## Lipids of the adult mouse hippocampus, positive-ion reversed-phase LC-MS

Hippocampi from perfused adult C57BL/6J control mice, not given kainic acid, were extracted with methanol and MTBE. The extracts were profiled by reversed-phase LC-MS/MS in positive ion mode, which favours choline-containing lipids. These mice are the healthy reference in a study of lipid-laden reactive astrocytes and their dependence on APOE in epilepsy.

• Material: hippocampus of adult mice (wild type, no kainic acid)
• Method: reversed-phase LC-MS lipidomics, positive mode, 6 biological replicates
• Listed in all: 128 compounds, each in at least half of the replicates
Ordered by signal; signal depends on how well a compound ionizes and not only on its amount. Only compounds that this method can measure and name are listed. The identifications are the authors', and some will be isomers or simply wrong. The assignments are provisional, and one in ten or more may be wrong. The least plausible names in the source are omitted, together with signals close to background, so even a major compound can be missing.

• PC 16:0_18:1
• PC 18:0_18:1
• PC 16:0_22:6
• PC 16:0_16:0
• PC 16:0_18:0
• PC 18:0_22:6
• SM 18:1;O2/18:0
• HexCer 18:1;O2/24:0;O
• HexCer 18:1;O2/24:1
• PE P-18:0/22:6
• PE 18:0_20:4
• HexCer 18:1;O2/22:0;O
• PE 18:0_22:6
• PC 16:0_22:5
• PS 18:0_22:6
• PC 18:1_22:6
• PE 16:0_22:6
• PE P-16:0/22:6
• SM 18:1;O2/24:1
• PE P-18:0/18:1
• HexCer 18:1;O2/24:0
• PE P-18:0/18:2
• PE P-18:0/20:4
• Cer 18:1;O2/18:0
• PC 18:1_18:1
• PE 18:0_18:1
• PE 18:0_22:4
• PC 18:1_18:2
• PE P-16:0/18:1
• PE P-18:1_22:6
• SM 38:1;O2
• DG 18:0_20:4
• PC 18:0_22:4
• PS 18:0_18:1
• PE 18:1_20:4
• PC O-16:0/16:0
• PE 16:0_20:4
• PE 18:1_18:1
• Ubiquinone 9
• PI 18:0_20:4
• HexCer 18:1;O2/22:0
• PE P-16:0/20:4
• PE 16:0_18:1
• SM 40:1;O2
• HexCer 18:1;O2/20:0;O
• HexCer 18:1;O2/23:0
• PS 18:0_20:4
• DG 18:0_18:1
• HexCer 18:1;O2/18:0
• PC O-16:0/22:6
• LPC
• HexCer 18:1;O2/20:0
• HexCer 18:1;O2/18:0;O
• HexCer 18:0;O2/22:0
• PC 18:0_22:5
• PC O-16:0/20:4
• Cer 18:1;O2/20:0
• PG 18:0_18:1
• PI 16:0_20:4
• CAR 16:0
• PS 16:0_18:1
• Cer 18:1;O2/23:0
• DG 18:1_20:4
• PS 18:1_22:6
• SHexCer 18:1;O2/24:1
• Cer 18:1;O2/24:0
• CAR 18:1
• CL 76:4
• DG 18:0_22:6
• DG 16:0_18:1
• PE P-16:0/18:2
• Cer 18:1;O2/22:0
• LPE 18:0
• PE 16:0_18:2
• PI 18:0_22:6
• CAR 18:0
• TG 18:1_18:2_18:2
• PS 16:0_22:6
• Choline
• DG 18:1_18:1
• TG 18:1_18:1_18:1
• Valine
• Cer 18:0;O2/18:0
• LPE 22:6
• LPC 20:4
• TG 18:1_18:1_18:2
• HexCer 18:1;O2/16:0
• PE 18:1_18:2
• PC 16:1_22:6
• PC O-18:0/20:4
• PG 16:0_18:1
• CAR 16:1
• PI 16:0_22:6
• LPC 22:6
• TG 16:0_18:2_18:2
• PI 18:0_18:1
• LPE 18:1
• LPE 20:4
• LPE O-18:1
• SHexCer 18:1;O2/24:1;O
• LPE 16:0
• Cer 18:1;O2/16:0
• SHexCer 18:1;O2/22:0;O
• PI 16:0_18:0
• CAR 18:2
• PS 16:0_18:0
• DG 18:0_18:0
• LPI 18:0
• LPC P-16:0
• LPE P-16:0
• LPC 16:1
• Cer 18:0;O2/22:0
• DG 16:0_16:1
• Cer 18:0;O2/24:0
• PI 18:0_18:2
• Cer 18:0;O2/20:0
• GD1a
• LPS 22:6
• LPS
• LPC P-18:0
• Glycerophosphocholine
• LPC 22:4
• CAR 2:0
• GT1b
• Cer 18:0;O2/16:0
• LPC O-16:0
• Inosine
• LPC 18:2

The top ranks go to phosphatidylcholines, led by PC 16:0_18:1, PC 18:0_18:1 and the docosahexaenoic species PC 16:0_22:6. Below them come stearoyl sphingomyelin (SM 18:1;O2/18:0) and very-long-chain hexosylceramides from myelin. Ubiquinone 9, the main coenzyme Q form in mice, is also detected, while triglycerides fall only in the lower ranks.